## 3,6,7-Trihydroxycholanoic acid

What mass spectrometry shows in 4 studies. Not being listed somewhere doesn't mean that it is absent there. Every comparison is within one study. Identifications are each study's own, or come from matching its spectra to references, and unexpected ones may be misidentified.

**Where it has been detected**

* feces (Mus musculus) — 2 studies
* intestinal contents (Mus musculus) — 1 study
* intestinal contents (Mus musculus with Escherichia coli) — 1 study
* colon contents (Sus scrofa) — 1 study